PC 22:6_32:6

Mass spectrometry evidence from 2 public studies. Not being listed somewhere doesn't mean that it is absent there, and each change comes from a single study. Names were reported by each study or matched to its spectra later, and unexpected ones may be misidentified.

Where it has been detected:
- eye (Mus musculus)  1 study
- retina (Mus musculus)  1 study

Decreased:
- retinas of C57BL/6J mouse pups | oxygen-induced retinopathy vs normal development, postnatal day 12 | 1.8x (n=6)
- retinas of C57BL/6J mouse pups | oxygen-induced retinopathy vs normal development, postnatal day 17 | 1.8x (n=6)